**Liver lipid changes in high-fat-fed ICR mice given Lacticaseibacillus paracasei versus saline (positive-ion mode)**

Male ICR mice on a high-fat diet received daily oral gavage of either saline or the probiotic Lacticaseibacillus paracasei IMAUJBC1 for 8 weeks. Probiotic lactobacilli are thought to influence host cholesterol handling, for example through bile acid metabolism and the gut microbiota. Liver lipids were measured by reverse-phase LC-MS/MS in positive-ion mode.

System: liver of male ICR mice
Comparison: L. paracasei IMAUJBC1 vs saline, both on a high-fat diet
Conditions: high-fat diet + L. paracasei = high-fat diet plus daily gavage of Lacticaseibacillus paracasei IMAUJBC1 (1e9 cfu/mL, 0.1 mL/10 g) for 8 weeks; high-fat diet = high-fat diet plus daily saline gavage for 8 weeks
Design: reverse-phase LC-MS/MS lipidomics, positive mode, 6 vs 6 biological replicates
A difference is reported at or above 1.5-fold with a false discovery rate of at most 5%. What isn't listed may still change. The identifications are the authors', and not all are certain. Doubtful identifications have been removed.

Of 128 compounds compared, none was higher and 3 lower in “high-fat diet + L. paracasei” than in “high-fat diet”.

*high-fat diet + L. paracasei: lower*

| name | fold change | replicates agreeing |
| --- | --- | --- |
| CE 16:1 | 4.2x | 6/6 |
| CE 18:1 | 2.4x | 6/6 |
| CE 18:2 | 2.2x | 6/6 |

Three lipids pass the test, all cholesteryl esters, and all are lower with the probiotic. The same esters are raised by the high-fat diet, so the probiotic partly reverses that rise in the liver. Values were normalized to each sample's total lipid signal, so they are shares of total lipid rather than amounts.